Title: Positive-mode metabolite survey of ileum from early-weaned Bama minipigs given saline

Piglets of the Bama minipig breed were weaned at 18 days of age and given oral normal saline daily for 14 days. Their ileum was then sampled as the untreated comparison group in a trial of baizhu shaoyao decoction, a herbal preparation used against weaning-stress diarrhoea. Metabolites were profiled by untargeted reversed-phase LC-MS in positive ion mode.

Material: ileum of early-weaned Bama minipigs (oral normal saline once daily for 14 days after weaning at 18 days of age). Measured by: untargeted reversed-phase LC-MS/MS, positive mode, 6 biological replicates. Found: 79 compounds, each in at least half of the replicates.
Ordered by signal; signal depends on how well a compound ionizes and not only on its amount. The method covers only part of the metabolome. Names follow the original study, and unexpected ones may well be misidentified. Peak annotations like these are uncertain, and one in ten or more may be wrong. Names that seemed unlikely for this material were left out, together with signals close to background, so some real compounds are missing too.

1. PC 16:0_18:2
2. LPC 16:0
3. PC 16:0_20:3
4. PC 18:1_20:4
5. LPC 18:1
6. Isoleucine
7. Creatine
8. LPC 18:2
9. LPC 18:0
10. LPC 20:4
11. Glutamic acid
12. Valine
13. Proline
14. LPE 20:4
15. Hypoxanthine
16. LPC 16:1
17. CAR 16:0
18. CAR 18:0
19. LPE 18:0
20. Nicotinamide
21. CAR 2:0
22. LPC O-16:0
23. Glycocholic acid
24. Carnitine
25. Phosphocholine
26. LPI 20:4
27. LPE P-16:0
28. LPE 18:1
29. Dimethylarginine
30. DG 18:0_20:4
31. Pantothenic acid
32. gamma-Glu-Glu
33. LPE 18:2
34. Methionine
35. CAR 18:1
36. LPE 16:0
37. CAR 4:0
38. LPC 14:0
39. LPC 22:5
40. Adenosine
41. LPC 22:4
42. Aspartic acid
43. ADMA
44. Oleoyl ethanolamide
45. S-Adenosylhomocysteine
46. LPC 20:2
47. Histidine
48. Sphinganine
49. CAR 4:0;OH
50. Uracil
51. CAR 5:0
52. Linoleoyl ethanolamide
53. gamma-Glu-Tyr
54. N-Acetylalanine
55. Glu-Glu
56. Cytosine
57. Sphingosine
58. Taurohyocholic acid
59. AMP
60. 5'-Methylthioadenosine
61. Asparagine
62. Cysteine-glutathione disulfide
63. Glycine
64. CAR 6:0
65. Guanidoacetic acid
66. N6,N6,N6-Trimethyllysine
67. Spermine
68. ADP
69. Cytidine
70. CAR 3:0
71. Spermidine
72. 1-Methylguanosine
73. Glu-Leu
74. Glycerophosphocholine
75. Hippuric acid
76. Ornithine
77. Nicotinic acid
78. 4'-Phosphopantothenic acid
79. 5-Hydroxylysine

Phosphatidylcholines and lysophosphatidylcholines dominate the top of the list, led by PC 16:0_18:2 and LPC 16:0, as expected for membrane-rich intestinal tissue. Free amino acids such as isoleucine, glutamic acid and valine rank high alongside creatine. A series of acylcarnitines from short to long chain is also detected. Conjugated bile acids, including glycocholic and taurohyocholic acid, appear further down.